Human plasma lipids across no-tumor controls, FH-wild-type and FH-deficient renal cell carcinoma

Fumarate hydratase (FH) is the citric acid cycle enzyme that converts fumarate to malate; inherited or acquired loss of FH causes an aggressive kidney cancer in which fumarate accumulates. Plasma from patients with FH-deficient renal cell carcinoma, patients with renal cell carcinoma retaining normal FH (clear cell, papillary and other subtypes), and age- and sex-matched people without a tumor was profiled for lipids by reverse-phase LC–MS. Samples were gathered at several hospitals without fasting.

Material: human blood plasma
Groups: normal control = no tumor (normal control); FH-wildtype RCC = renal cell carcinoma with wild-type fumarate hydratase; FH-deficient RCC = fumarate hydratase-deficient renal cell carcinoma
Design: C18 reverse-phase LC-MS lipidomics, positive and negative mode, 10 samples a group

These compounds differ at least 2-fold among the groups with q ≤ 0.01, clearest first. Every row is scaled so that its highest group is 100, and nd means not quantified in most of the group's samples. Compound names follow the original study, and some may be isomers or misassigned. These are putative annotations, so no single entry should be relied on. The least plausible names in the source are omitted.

LPC O-16:0: normal control = 100, FH-wildtype RCC = 82, FH-deficient RCC = 22; LPC O-18:0: normal control = 100, FH-wildtype RCC = 69, FH-deficient RCC = 22; LPC 15:0: normal control = 77, FH-wildtype RCC = 100, FH-deficient RCC = 20; LPC P-16:0: normal control = 100, FH-wildtype RCC = 71, FH-deficient RCC = 25; LPC 16:1: normal control = 88, FH-wildtype RCC = 100, FH-deficient RCC = 25; LPC 14:0: normal control = 82, FH-wildtype RCC = 100, FH-deficient RCC = 23; LPC P-18:0: normal control = 100, FH-wildtype RCC = 68, FH-deficient RCC = 25; LPC 16:0: normal control = 90, FH-wildtype RCC = 100, FH-deficient RCC = 32; LPC 20:4: normal control = 100, FH-wildtype RCC = 84, FH-deficient RCC = 30; LPC 20:2: normal control = 100, FH-wildtype RCC = 96, FH-deficient RCC = 36; LPC 20:3: normal control = 81, FH-wildtype RCC = 100, FH-deficient RCC = 30; LPC 20:1: normal control = 100, FH-wildtype RCC = 65, FH-deficient RCC = 29; TG 16:0_16:0_16:0: normal control = 31, FH-wildtype RCC = 70, FH-deficient RCC = 100; Cer 18:0;O2/24:1: normal control = 55, FH-wildtype RCC = 35, FH-deficient RCC = 100; LPC 22:6: normal control = 100, FH-wildtype RCC = 72, FH-deficient RCC = 40; LPC 18:1: normal control = 100, FH-wildtype RCC = 81, FH-deficient RCC = 42; Cer 18:0;O2/22:0: normal control = 73, FH-wildtype RCC = 45, FH-deficient RCC = 100; Cer 18:1;O2/16:0: normal control = 55, FH-wildtype RCC = 49, FH-deficient RCC = 100.
Hex2Cer 18:1;O2/16:0: normal control = 100, FH-wildtype RCC = 93, FH-deficient RCC = 49.

Many lysophosphatidylcholines, including ether and plasmalogen forms such as LPC O-16:0 and LPC P-18:0, are lowest in plasma from patients with FH-deficient tumors, while some ceramides and tripalmitoylglycerol peak there. The FH-deficient samples span all stages and came from more hospitals than the other groups, and blood was drawn without fasting, so disease severity, site and diet could contribute.